== Cytidine 3'-monophosphate ==

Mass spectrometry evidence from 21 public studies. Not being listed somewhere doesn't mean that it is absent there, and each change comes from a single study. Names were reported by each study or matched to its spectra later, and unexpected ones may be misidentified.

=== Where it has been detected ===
abdomen (Apis mellifera); 1 study
cultured cells (Bacillus siamensis); 1 study
jejunum (Bos grunniens); 1 study
jejunum (Bos grunniens with Escherichia coli); 1 study
jejunum (Bos grunniens with Escherichia coli with Pediococcus pentosaceus); 1 study
inflorescence (Cannabis sativa); 1 study
seed (Chenopodium quinoa); 1 study
whole body (Drosophila melanogaster); 1 study
intestine (Eleutheronema tetradactylum); 1 study
cultured cells (Hannaella zeae); 1 study
HEK293 cells (Homo sapiens); 1 study
CD14+ monocytes (Homo sapiens); 1 study
bronchial epithelial lining fluid (Homo sapiens); 1 study
seed (Medicago truncatula); 1 study
placenta (Mus musculus); 1 study
brain (Mus musculus); 1 study
heart (Mus musculus); 1 study
liver (Mus musculus); 1 study
stomach (Mus musculus); 1 study
cecal contents (Mus musculus); 1 study
intestinal contents (Mus musculus); 1 study
gut contents (Mus musculus); 1 study
cultured cells (Saccharomyces cerevisiae); 1 study
cultured cells (Streptococcus pneumoniae); 1 study
feces (Trachemys scripta elegans); 1 study

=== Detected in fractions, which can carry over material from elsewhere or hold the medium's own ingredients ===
cultured cells, culture medium (Gordonia sp. HAEJ-1); 1 study
cultured cells, culture medium (Lacticaseibacillus rhamnosus); 1 study
cultured cells, culture medium (Leucobacter sp. HA-1 with Gordonia sp. HAEJ-1); 1 study

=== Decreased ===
brain of mouse embryos in late gestation | embryonic day 19.5 vs 15.5 | 2× (n=6)
liver of mouse embryos in late gestation | embryonic day 19.5 vs 15.5 | 11× (n=6)
bodies (thorax and abdomen) of adult male Drosophila melanogaster (w1118CS) | high sugar diet (7 days) vs control diet, both refed with glucose | 1.6× (n=5)